PC 16:0_18:2

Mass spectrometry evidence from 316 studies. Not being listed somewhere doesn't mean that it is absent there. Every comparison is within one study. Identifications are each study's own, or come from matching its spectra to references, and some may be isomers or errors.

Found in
  blood serum (Mus musculus) | 29 studies
  blood plasma (Homo sapiens) | 24 studies
  blood serum (Homo sapiens) | 24 studies
  liver (Mus musculus) | 13 studies
  feces (Mus musculus) | 13 studies
  feces (Homo sapiens) | 8 studies
  blood serum (Rattus norvegicus) | 8 studies
  heart (Mus musculus) | 7 studies
  blood plasma (Mus musculus) | 7 studies
  colon contents (Mus musculus) | 6 studies
  brain (Mus musculus) | 5 studies
  breast milk (Homo sapiens) | 4 studies
  gastrocnemius muscle (Mus musculus) | 4 studies
  cecal contents (Mus musculus) | 4 studies
  colon (Mus musculus) | 3 studies
  root (Arabidopsis thaliana) | 2 studies
  blood serum (Bos taurus) | 2 studies
  cultured cells (Candida albicans) | 2 studies
  cecal contents (Gallus gallus) | 2 studies
  HCT116 cells (Homo sapiens) | 2 studies
  seminal plasma (Homo sapiens) | 2 studies
  A549 cells (Homo sapiens) | 2 studies
  saliva (Homo sapiens) | 2 studies
  urine (Homo sapiens) | 2 studies
  intestinal contents (Larimichthys crocea) | 2 studies
  lung (Mus musculus) | 2 studies
  striatum (Mus musculus) | 2 studies
  hippocampus (Mus musculus) | 2 studies
  RAW264.7 cells (Mus musculus) | 2 studies
  intestinal contents (Mus musculus) | 2 studies
  cerebral cortex (Mus musculus) | 2 studies
  quadriceps muscle (Mus musculus) | 2 studies
  grain (Oryza sativa) | 2 studies
  blood serum (Ovis aries) | 2 studies
  esophagus (Rattus norvegicus) | 2 studies
  cecal content (Rattus norvegicus) | 2 studies
  milk (Sus scrofa) | 2 studies
  leaf (Amaranthus caudatus) | 1 study
  seed (Amaranthus caudatus) | 1 study
  leaf (Amaranthus cruentus) | 1 study
  seed (Amaranthus cruentus) | 1 study
  leaf (Amaranthus hypochondriacus) | 1 study
  seed (Amaranthus hypochondriacus) | 1 study
  skin (Anas platyrhynchos) | 1 study
  whole organism (Aphis gossypii) | 1 study
  hemolymph (Apis mellifera) | 1 study
  seed (Arabidopsis thaliana) | 1 study
  shoot (Arabidopsis thaliana) | 1 study
  coelomic fluid (Azumapecten farreri) | 1 study
  taproot (Beta vulgaris) | 1 study
  milk (Bos grunniens) | 1 study
  jejunum (Bos grunniens) | 1 study
  jejunum (Bos grunniens with Escherichia coli) | 1 study
  jejunum (Bos grunniens with Escherichia coli with Pediococcus pentosaceus) | 1 study
  milk (Bos taurus) | 1 study
  milk (Bubalus bubalis) | 1 study
  whole organism (Caenorhabditis elegans) | 1 study
  leaf (Camellia sinensis) | 1 study
  tea infusion (Camellia sinensis) | 1 study
  seed (Camellia weiningensis) | 1 study
  milk (Camelus bactrianus) | 1 study
  blood serum (Canis lupus familiaris) | 1 study
  lung (Canis lupus familiaris) | 1 study
  lung (Canis lupus familiaris with Toxocara canis) | 1 study
  blood plasma (Capra hircus) | 1 study
  semen (Capra hircus) | 1 study
  skeletal muscle (Capra hircus) | 1 study
  milk (Capra hircus) | 1 study
  leaf (Chimonobambusa quadrangularis) | 1 study
  hindgut (Cyprinus carpio) | 1 study
  hindgut (Cyprinus carpio with Aeromonas hydrophila) | 1 study
  kidney marrow (Danio rerio) | 1 study
  head (Drosophila melanogaster) | 1 study
  whole body (Drosophila melanogaster) | 1 study
  brain (Eleutheronema tetradactylum) | 1 study
  liver (Eleutheronema tetradactylum) | 1 study
  cultured cells (Emiliania huxleyi) | 1 study
  cultured cells (Emiliania huxleyi with Emiliania huxleyi virus) | 1 study
  milk (Equus asinus) | 1 study
  milk (Equus caballus) | 1 study
  hepatopancreas (Eriocheir sinensis) | 1 study
  blood serum (Felis catus) | 1 study
  feces (Felis catus) | 1 study
  fruit (Fragaria × ananassa) | 1 study
  blood plasma (Gallus gallus) | 1 study
  liver (Gallus gallus) | 1 study
  blood (Homo sapiens) | 1 study
  T47D cells (Homo sapiens) | 1 study
  nasal lavage fluid (Homo sapiens) | 1 study
  bronchoalveolar lavage fluid (Homo sapiens with Mycoplasma pneumoniae) | 1 study
  MDA-MB-231 cells (Homo sapiens) | 1 study
  Huh7 cells (Homo sapiens) | 1 study
  iPSC-derived brain organoids (Homo sapiens) | 1 study
  colostrum (Homo sapiens) | 1 study
  breast cancer xenograft (Homo sapiens with Mus musculus) | 1 study
  breast cancer xenograft (Homo sapiens with Mus musculus with Gallus gallus) | 1 study
  stomach (Homo sapiens) | 1 study
  diabetic foot ulcer (Homo sapiens with Staphylococcus aureus) | 1 study
  HEC-1-B cells (Homo sapiens) | 1 study
  tear fluid (Homo sapiens) | 1 study
  synovial fluid (Homo sapiens) | 1 study
  N/TERT-1 cells (Homo sapiens) | 1 study
  A549 cells (Homo sapiens with Alphainfluenzavirus influenzae) | 1 study
  786-O xenograft tumor (Homo sapiens with Mus musculus) | 1 study
  glioma cells (Homo sapiens) | 1 study
  kidney (Homo sapiens) | 1 study
  vitreous humor (Homo sapiens) | 1 study
  Hep3B cells (Homo sapiens) | 1 study
  cortical organoids (Homo sapiens) | 1 study
  gastric cancer cell lines (Homo sapiens) | 1 study
  A2780/DDP cells (Homo sapiens) | 1 study
  H1975 cells (Homo sapiens) | 1 study
  bronchial epithelial lining fluid (Homo sapiens) | 1 study
  sputum (Homo sapiens) | 1 study
  skin (Homo sapiens) | 1 study
  patient-derived xenograft tumor (Homo sapiens with Mus musculus) | 1 study
  breast tumor (Homo sapiens) | 1 study
  meconium (Homo sapiens) | 1 study
  leukocytes (Homo sapiens) | 1 study
  red blood cells (Homo sapiens) | 1 study
  gingiva (Homo sapiens) | 1 study
  meningioma (Homo sapiens) | 1 study
  semen (Homo sapiens) | 1 study
  HepG2 cells (Homo sapiens) | 1 study
  milk (Homo sapiens) | 1 study
  glioblastoma xenograft (Homo sapiens with Mus musculus) | 1 study
  regulatory T cells (Homo sapiens) | 1 study
  colorectum (Homo sapiens) | 1 study
  OVCAR-8 cells (Homo sapiens) | 1 study
  corpus callosum (Homo sapiens) | 1 study
  PANC-1 cells (Homo sapiens) | 1 study
  SW1990 cells (Homo sapiens) | 1 study
  pancreas (Homo sapiens) | 1 study
  breast cancer cell lines (Homo sapiens) | 1 study
  larva (Lysiphlebia japonica) | 1 study
  pupa (Lysiphlebia japonica) | 1 study
  hepatopancreas (Macrobrachium rosenbergii) | 1 study
  seed (Medicago truncatula) | 1 study
  bone marrow mesenchymal stromal cells (Mus musculus) | 1 study
  embryonic fibroblasts (Mus musculus) | 1 study
  bone marrow-derived dendritic cells (Mus musculus) | 1 study
  feces (Mus musculus with Romboutsia ilealis) | 1 study
  enthesis interstitial fluid (Mus musculus) | 1 study
  EO771 cells (Mus musculus) | 1 study
  sperm (Mus musculus) | 1 study
  bone marrow-derived osteoclasts (Mus musculus) | 1 study
  BV-2 cells (Mus musculus) | 1 study
  tumor-associated macrophages (Mus musculus) | 1 study
  frontal lobe (Mus musculus) | 1 study
  skin wound (Mus musculus) | 1 study
  4T1 tumor (Mus musculus) | 1 study
  skin (Mus musculus) | 1 study
  MSIE cells (Mus musculus) | 1 study
  hepatocytes (Mus musculus) | 1 study
  left ventricle (Mus musculus) | 1 study
  milk (Mus musculus) | 1 study
  colon contents (Mus musculus with Toxoplasma gondii) | 1 study
  subcutaneous adipose tissue (Mus musculus) | 1 study
  colonic contents (Mus musculus) | 1 study
  intestinal contents (Mus musculus with Escherichia coli) | 1 study
  epididymal white adipose tissue (Mus musculus) | 1 study
  skeletal muscle (Mus musculus) | 1 study
  visceral white adipose tissue (Mus musculus) | 1 study
  embryonic stem cells (Mus musculus) | 1 study
  prostate (Mus musculus) | 1 study
  placenta (Mus musculus) | 1 study
  fetal serum (Mus musculus) | 1 study
  kidney (Mus musculus) | 1 study
  bone marrow-derived megakaryocytes (Mus musculus) | 1 study
  megakaryocytes (Mus musculus) | 1 study
  retina (Mus musculus) | 1 study
  colon contents (Mus musculus with Trichinella spiralis) | 1 study
  articular cartilage (Mus musculus) | 1 study
  longissimus dorsi muscle (Ovis aries) | 1 study
  colonic contents (Ovis aries) | 1 study
  milk (Ovis aries) | 1 study
  left ventricle (Papio anubis) | 1 study
  mycelium (Penicillium italicum) | 1 study
  blood plasma (Rattus norvegicus) | 1 study
  left ventricle (Rattus norvegicus) | 1 study
  cardiomyocytes (Rattus norvegicus) | 1 study
  intestinal contents (Salmo salar) | 1 study
  liver (Silurus meridionalis) | 1 study
  fruit (Solanum lycopersicum) | 1 study
  blood serum (Sus scrofa) | 1 study
  oocytes (Sus scrofa) | 1 study
  backfat (Sus scrofa) | 1 study
  longissimus dorsi muscle (Sus scrofa) | 1 study
  heart (Sus scrofa) | 1 study
  liver (Sus scrofa) | 1 study
  ileum (Sus scrofa) | 1 study
  pupa (Telenomus remus) | 1 study
  larva (Tenebrio molitor) | 1 study
  larva (Thitarodes xiaojinensis) | 1 study
  larva (Thitarodes xiaojinensis with Ophiocordyceps sinensis) | 1 study
  anther (Triticum aestivum) | 1 study
  bloodstream form (Trypanosoma brucei) | 1 study
  leaf (Vitis vinifera) | 1 study
  berry (Vitis vinifera) | 1 study
  leaf (Zea mays) | 1 study
  supragingival dental plaque (microbial community with Homo sapiens) | 1 study
  stinky tofu brine (microbial community with Glycine max) | 1 study

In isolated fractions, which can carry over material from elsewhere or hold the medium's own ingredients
  retina, photoreceptor outer segments (Danio rerio) | 1 study
  flight muscle, mitochondria (Drosophila melanogaster) | 1 study
  Huh7 cells, Golgi apparatus (Homo sapiens) | 1 study
  PANC-1 cells, culture medium (Homo sapiens) | 1 study
  glioblastoma stem cells, culture medium (Homo sapiens) | 1 study
  glioblastoma stem cells, culture medium (Homo sapiens with Rattus norvegicus) | 1 study
  brain, synaptic vesicles (Mus musculus) | 1 study
  brain, synaptic junctions (Mus musculus) | 1 study
  brain organoids, culture medium (Rattus norvegicus) | 1 study
  brain, crude synaptosomal fraction (Rattus norvegicus) | 1 study
  brain, synaptosomes (Rattus norvegicus) | 1 study
  brain, synaptic junctions (Rattus norvegicus) | 1 study

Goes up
  anthers of wheat (Triticum aestivum); Zadoks stage 65 vs stage 60: 2.2× (n=6)
  anthers of wheat (Triticum aestivum); Zadoks stage 69 vs stage 60: 2.3× (n=6)
  citrate blood plasma from adults; critical vs non-critical COVID-19: 1.6× (n=18)
  colonic contents of female C57BL/6J mice; acute Toxoplasma gondii ME49 infection (day 10) vs PBS-gavaged uninfected: 3.8× (n=6)
  feces of female C57BL/6J mice; antibiotic treatment vs untreated: 3× (n=8)
  dehusked grain of Hassawi red rice (Oryza sativa); hd4 mutant vs wild type: 1.9× (n=3)
  liver of 90-week-old Rhode Island Red hens; mild to moderate hepatic steatosis vs healthy liver: 2.4× (n=7)
  liver of 90-week-old Rhode Island Red hens; severe hepatic steatosis vs healthy liver: 3.1× (n=7)
  human OVCAR-8 ovarian carcinoma cells; MMD knockout vs non-targeting control: 1.7× (n=3)
  whole bodies of the parasitoid wasp Lysiphlebia japonica dissected from cotton-melon aphids; pupae vs 3-day-old larvae: 1.9× (n=6)

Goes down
  human A549 lung carcinoma cells; Newcastle disease virus infection (MOI 3, 24 h) vs mock: 1.9× (n=5)
  serum of mice; ethanol-fed (alcoholic liver injury) vs control diet, both gavaged with PBS: 4.7× (n=5)
  serum of late preterm human infants with hyperbilirubinemia; abnormal vs normal aEEG, both with hyperbilirubinemia: 1.9× (n=6)
  megakaryocytes differentiated in culture with thrombopoietin from bone marrow cells of C57BL/6J mice; day 3 vs day 1 of megakaryocyte differentiation: 1.7× (n=3)
  megakaryocytes differentiated in culture with thrombopoietin from bone marrow cells of C57BL/6J mice; day 7 vs day 1 of megakaryocyte differentiation: 2.5× (n=3)
  mouse EO771 breast cancer cells; palmitoleic acid (5 µM, 2 days) vs DMSO: 2.3× (n=3)
  human HCT116 colorectal cancer cells; ECI2 overexpression vs negative control vector: 1.6× (n=3)
  kidneys of 8-month-old female C57BL/6J mice; high-fat diet vs normal control chow: 1.9× (n=3)
  pancreatic tissue from patients with pancreatic ductal adenocarcinoma; PDAC tumor vs non-tumor pancreatic tissue: 1.9× (n=33)
  seminal plasma of men; gonadotropin-treated idiopathic hypogonadotropic hypogonadism vs healthy: 1.9× (n=13)
  human SU-DHL-6 diffuse large B cell lymphoma cells; 1 µM IKE vs DMSO (24 h): 1.7× (n=3)